# Metabolites detected in Nostoc sp. paddy cyanobacteria by negative-mode reverse-phase LC-MS

Two nitrogen-fixing Nostoc strains isolated from paddy fields, one tolerant and one sensitive to acidity, were grown under acidic (pH 4.68) and neutral (pH 7.0) soil conditions. The cells were washed and extracted in aqueous methanol, and the extracts were profiled by reverse-phase liquid chromatography–mass spectrometry in negative ion mode. This list collects the compounds named across all strains and conditions together, without amounts.

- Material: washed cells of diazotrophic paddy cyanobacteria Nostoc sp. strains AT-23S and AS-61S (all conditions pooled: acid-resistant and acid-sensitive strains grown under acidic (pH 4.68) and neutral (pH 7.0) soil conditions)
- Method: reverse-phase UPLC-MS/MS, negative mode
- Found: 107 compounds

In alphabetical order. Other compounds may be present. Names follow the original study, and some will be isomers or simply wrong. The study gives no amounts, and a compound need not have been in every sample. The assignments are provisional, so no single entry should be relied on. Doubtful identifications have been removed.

- 2-Isopropylmalic acid
- 2-Phosphoglyceric acid
- 3-Dehydroquinic acid
- 3-Methyl-2-oxovaleric acid
- 3-Phosphoglyceric acid
- 6-Phosphogluconic acid
- Adenylosuccinic acid
- Ala-Ile
- Ala-Leu
- AMP
- Arg-Ile
- Arg-Leu
- Asn-Ile
- Asn-Leu
- Asn-Phe
- Asn-Val
- Asp-Glu
- Asp-Ile
- Asp-Met
- Asp-Phe
- Asp-Pro
- Asp-Val
- Aspartic acid
- Citric acid
- Citrulline
- dAMP
- dCMP
- Deoxyguanosine
- Deoxyuridine
- DGDG
- Dihydroxyacetone phosphate
- dTMP
- FAD
- Fructose 6-phosphate
- Glucose
- Glutamic acid
- Glutamine
- Glutathione disulfide
- Gly-Val
- Glycerophosphoric acid
- GMP
- Guanine
- Guanosine
- Hypoxanthine
- Ile-Asn
- Ile-Ile
- Ile-Leu
- Ile-Phe
- Ile-Trp
- Ile-Val
- IMP
- Ketoleucine
- Leu-Ala
- Leu-Arg
- Leu-Asp
- Leu-Leu
- Leu-Met
- Leu-Phe
- Leu-Thr
- Leu-Tyr
- Leu-Val
- Malic acid
- MGDG 16:1_16:1
- N-Acetylglutamic acid
- N-Acetylornithine
- N-Formylmethionine
- O-Acetylhomoserine
- Pentose
- Phenylalanine
- Phenylpyruvic acid
- Phosphoenolpyruvic acid
- Phosphoribosyl formamidocarboxamide
- Porphobilinogen
- Ribose 1-phosphate
- Sedoheptulose 7-phosphate
- Ser-Ile
- Ser-Leu
- Ser-Tyr
- Ser-Val
- SQDG 32:0
- Succinic acid
- Thr-Ile
- Thr-Leu
- Thr-Pro
- Thymidine
- Trehalose
- Trp-Asp
- Trp-Leu
- Trp-Val
- Tryptophan
- Tyr-Leu
- Tyr-Phe
- Tyr-Pro
- Tyr-Ser
- Tyr-Thr
- Tyr-Tyr
- UDP-galactose
- UDP-N-acetylmuramic acid
- UMP
- Uridine
- Val-Asp
- Val-Gln
- Val-Ile
- Val-Tyr
- Val-Val
- Xanthine
- Xanthosine

Alongside glycolytic, pentose-phosphate and citric-acid-cycle intermediates, the list includes the galactolipids MGDG and DGDG and the sulfolipid SQDG, which make up the photosynthetic thylakoid membranes of cyanobacteria. UDP-N-acetylmuramic acid, a peptidoglycan precursor, fits a bacterial cell wall. The many dipeptides are assigned by mass, so isomers such as leucine and isoleucine forms cannot be told apart with certainty.